## PE P-34:3

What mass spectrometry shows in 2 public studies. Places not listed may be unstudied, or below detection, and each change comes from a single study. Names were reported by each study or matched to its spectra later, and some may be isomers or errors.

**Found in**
• heart left ventricle (Homo sapiens)  1 study
• heart (Mus musculus)  1 study

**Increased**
• nicotinamide riboside chow (8 weeks) vs control chow, Taz knockout [heart of mice]: 2.9-fold (n=6)